**Polar metabolites in Lotus japonicus shoots grown with 75 mM NaCl from germination versus no salt**

Lotus japonicus seedlings were grown on 75 mM NaCl from germination onwards, the highest dose of this regime, for 28 days in total. Controls received nutrient solution without salt. Whole shoots were sampled in the middle of the light period, and their polar extracts were profiled by GC-MS.

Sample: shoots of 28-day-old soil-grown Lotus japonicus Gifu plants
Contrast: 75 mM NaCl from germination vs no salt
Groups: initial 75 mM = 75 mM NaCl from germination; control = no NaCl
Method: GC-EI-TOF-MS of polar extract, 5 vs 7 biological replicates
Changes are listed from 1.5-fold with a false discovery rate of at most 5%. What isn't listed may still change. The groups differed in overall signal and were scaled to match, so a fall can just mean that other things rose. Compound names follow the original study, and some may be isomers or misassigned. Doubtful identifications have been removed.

Of 57 compounds compared, 14 were higher and 16 lower in “initial 75 mM” than in “control”.

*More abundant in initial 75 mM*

| Name | Factor |
| --- | --- |
| Maltose | 9.5x |
| Fructose | 8.8x |
| Glucose | 7.1x |
| Proline | 6.6x |
| Pipecolic acid | 5.5x |
| Putrescine | 5.2x |
| Leucine | 4.7x |
| Serine | 4.6x |
| Lysine | 3.7x |
| 4-O-Methyl-myo-inositol | 3.1x |
| Valine | 2.4x |
| Threonine | 1.8x |
| Galactose | 1.6x |
| Benzoic acid | 1.6x |

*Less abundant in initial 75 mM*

| Molecule | Factor |
| --- | --- |
| Malonic acid | 67x |
| Malic acid | 9.4x |
| Phosphate | 8.7x |
| Citric acid | 7.1x |
| Fumaric acid | 4.5x |
| Succinic acid | 4.4x |
| Aspartic acid | 4x |
| Glyceric acid | 3.4x |
| Shikimic acid | 2.8x |
| Glutamic acid | 2.4x |
| Galactinol | 2.1x |
| Glutamine | 1.9x |
| Erythronic acid | 1.7x |
| Glucose 6-phosphate | 1.7x |
| Threonic acid | 1.7x |
| Glycolic acid | 1.6x |

Maltose, fructose and glucose rise most, along with proline, pipecolic acid, putrescine and the branched-chain and basic amino acids leucine, valine and lysine. Malonic acid falls steeply, and malate, citrate, fumarate, succinate, phosphate and aspartate also decrease. Growth is reduced under salt from germination, so developmental differences may contribute.